**Nicotinamide N-oxide**

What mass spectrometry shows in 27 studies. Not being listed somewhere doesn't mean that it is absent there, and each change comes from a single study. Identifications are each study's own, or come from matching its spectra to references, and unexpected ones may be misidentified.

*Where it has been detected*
* blood serum (Mus musculus) — 8 studies
* urine (Homo sapiens) — 4 studies
* liver (Mus musculus) — 3 studies
* gastrocnemius muscle (Mus musculus) — 2 studies
* blood plasma (Mus musculus) — 2 studies
* quadriceps muscle (Mus musculus) — 2 studies
* blood serum (Homo sapiens) — 1 study
* glioblastoma xenograft (Homo sapiens with Mus musculus) — 1 study
* lung (Mus musculus) — 1 study
* lens (Mus musculus) — 1 study
* lens fiber cells (Mus musculus) — 1 study
* epididymal white adipose tissue (Mus musculus) — 1 study
* skeletal muscle (Mus musculus) — 1 study
* visceral white adipose tissue (Mus musculus) — 1 study
* placenta (Mus musculus) — 1 study
* fetal serum (Mus musculus) — 1 study
* striatum (Mus musculus) — 1 study
* heart (Mus musculus) — 1 study
* blood serum (Rattus norvegicus) — 1 study
* urine (Rattus norvegicus) — 1 study

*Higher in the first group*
* blood plasma of male BALB/c mice with experimental autoimmune myocarditis; day 21 vs day 10 of experimental autoimmune myocarditis, vehicle-treated: 3.1-fold (n=6)
* blood serum of female Sprague-Dawley rats; six-pesticide mixture at ADI (90 days) vs untreated: 2.3-fold (n=10)
* blood serum of female Sprague-Dawley rats; Roundup 50 mg/kg/day glyphosate equivalent (90 days) vs untreated: 1.8-fold (n=10)
* liver of adult male C57BL/6J mice; high-fat diet vs standard diet, NQO1 transgenic: 1.9-fold (n=5)
* lung of female ApoE-/- mice; smoking cessation after 3 months vs continued cigarette smoke, 6 months: 2.4-fold (n=9)
* urine of people with Parkinson's disease; nicotinamide riboside 3000 mg daily for 4 weeks vs baseline: 24-fold (n=10)
* urine of people with Parkinson's disease; nicotinamide riboside vs placebo, both after 4 weeks: 32-fold (n=10)

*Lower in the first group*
* blood serum of adult male C57BL/6J mice; high-fat diet vs standard diet, NQO1 transgenic: 1.9-fold (n=5)
* blood serum of 7-week-old female C57BL/6 mice; Charles River (hyperparasitemia-susceptible) vs Jackson (resistant) vendor mice: 1.5-fold (n=6)
* lung of female ApoE-/- mice; cigarette smoke vs filtered air, 6 months: 2.2-fold (n=9)